## Serum metabolites in type 2 diabetic kidney disease compared with controls without kidney disease (positive-mode LC-MS)

Fasting serum from patients with diabetic kidney disease was compared with serum from participants without it. Diabetic kidney disease is defined by persistent albuminuria and/or a sustained fall in glomerular filtration rate in type 2 diabetes. The records do not make clear whether the controls were healthy people or diabetics with normal kidney function. Both groups were profiled by untargeted reverse-phase LC-MS in positive ion mode.

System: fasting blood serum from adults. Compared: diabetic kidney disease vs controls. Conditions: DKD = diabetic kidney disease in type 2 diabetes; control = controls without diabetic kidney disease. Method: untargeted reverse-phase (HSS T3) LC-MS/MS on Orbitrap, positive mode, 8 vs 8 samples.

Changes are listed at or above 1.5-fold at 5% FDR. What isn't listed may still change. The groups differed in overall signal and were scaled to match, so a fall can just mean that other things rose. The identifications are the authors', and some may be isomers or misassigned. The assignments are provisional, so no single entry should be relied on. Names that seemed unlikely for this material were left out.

Of 107 compounds tested, 25 were higher and 11 lower in “DKD” than in “control”.

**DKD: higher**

| compound | fold |
| --- | --- |
| Phenylacetylglutamine | 33-fold |
| Uridine | 7.8-fold |
| CAR 4:0 | 7.1-fold |
| Phe-Leu | 6.8-fold |
| 1-Methylhistidine | 4.6-fold |
| 1-Methyladenosine | 4.4-fold |
| N2,N2-Dimethylguanosine | 4.1-fold |
| N1-Methyl-4-pyridone-3-carboxamide | 3.8-fold |
| Creatinine | 3.6-fold |
| CAR 4:0;OH | 3.5-fold |
| N-Acetylarginine | 3.1-fold |
| 1-Methylxanthine | 3-fold |
| Cholesterol | 2.9-fold |
| 3-Hydroxyanthranilic acid | 2.7-fold |
| Indole-3-acetic acid | 2.5-fold |
| Ala-Leu | 2.4-fold |
| ADMA | 2.3-fold |
| Pyridoxal | 2.2-fold |
| N6,N6,N6-Trimethyllysine | 2.2-fold |
| CAR 10:1 | 2.1-fold |
| Hippuric acid | 1.9-fold |
| Kynurenine | 1.8-fold |
| gamma-Glu-Leu | 1.7-fold |
| CAR 8:0 | 1.6-fold |
| gamma-Glu-Phe | 1.5-fold |

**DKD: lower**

| metabolite | fold |
| --- | --- |
| Serine | 8.1-fold |
| Hypoxanthine | 4.4-fold |
| Glutamic acid | 4.2-fold |
| Creatine | 3.3-fold |
| Glycerophosphocholine | 2.4-fold |
| PC 16:0_18:0 | 2.4-fold |
| PC 14:0_16:0 | 2.1-fold |
| Aspartic acid | 2.1-fold |
| PC 16:0_22:6 | 2-fold |
| Homoarginine | 2-fold |
| Biliverdin IX alpha | 1.8-fold |

Many of the compounds that rise are solutes normally cleared by the kidney and known to accumulate as filtration falls: phenylacetylglutamine (up more than 30-fold), creatinine, modified nucleosides such as 1-methyladenosine and N2,N2-dimethylguanosine, N1-methyl-4-pyridone-3-carboxamide, ADMA and kynurenine. Compounds partly made by the kidney, including serine, homoarginine and creatine, are lower. Because the controls may not have had diabetes, and patients differ in diet and medication, part of the difference may reflect diabetes or its treatment and not kidney disease alone.